**Mouse liver metabolites across control diet, high-fat diet and high-fat diet with Hypsizygus marmoreus**

Mice were fed a control diet, a high-fat diet, or a high-fat diet combined with an intervention using Hypsizygus marmoreus (beech mushroom), and their livers were profiled by untargeted HILIC LC-MS/MS. High-fat feeding in mice is a standard model of diet-induced hepatic steatosis, the mouse counterpart of metabolic dysfunction-associated steatotic liver disease. The mushroom was tested for whether it lessens this steatosis.

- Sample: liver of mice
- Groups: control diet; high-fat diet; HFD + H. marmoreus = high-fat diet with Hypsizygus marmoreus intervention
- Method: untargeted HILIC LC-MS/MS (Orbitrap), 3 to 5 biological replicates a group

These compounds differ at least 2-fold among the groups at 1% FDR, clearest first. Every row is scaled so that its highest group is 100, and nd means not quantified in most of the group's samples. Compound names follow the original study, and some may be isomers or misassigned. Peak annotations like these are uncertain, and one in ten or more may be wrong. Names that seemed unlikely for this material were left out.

- Hippuric acid	control diet = 100, high-fat diet = 15, HFD + H. marmoreus = 8
- Ergothioneine	control diet = 100, high-fat diet = 6, HFD + H. marmoreus = 6
- 4-Guanidinobutanoic acid	control diet = 100, high-fat diet = 12, HFD + H. marmoreus = 5
- Trimethylamine N-oxide	control diet = 100, high-fat diet = 14, HFD + H. marmoreus = 10
- EPA	control diet = 100, high-fat diet = 33, HFD + H. marmoreus = 25
- Glucose 6-phosphate	control diet = 100, high-fat diet = 69, HFD + H. marmoreus = 24
- Betaine	control diet = 100, high-fat diet = 45, HFD + H. marmoreus = 42
- PC 38:4	control diet = 42, high-fat diet = 100, HFD + H. marmoreus = 97

Most varying compounds peak on the control diet, among them hippuric acid, ergothioneine, trimethylamine N-oxide and betaine, which come largely from plant components of chow or from gut microbial metabolism. Their fall on high-fat feeding may therefore reflect the diets' differing composition as much as liver metabolism. The mushroom did not restore them, and PC 38:4 stays elevated in both high-fat groups.